# Cer 18:1;O2/36:1;O(FA 18:2)

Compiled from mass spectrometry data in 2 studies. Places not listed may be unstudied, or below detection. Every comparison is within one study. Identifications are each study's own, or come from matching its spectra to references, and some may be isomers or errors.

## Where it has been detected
- epidermis (Mus musculus)  1 study
- skin (Mus musculus)  1 study

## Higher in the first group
- Fatp4 knockout with Fatp1 transgene vs Fatp4 knockout, in ceramide fraction of free lipids from epidermis of newborn mice: 5-fold (n=4)

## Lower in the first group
- Fatp4 knockout vs heterozygous control, in ceramide fraction of free lipids from epidermis of newborn mice: 4.8-fold (n=4)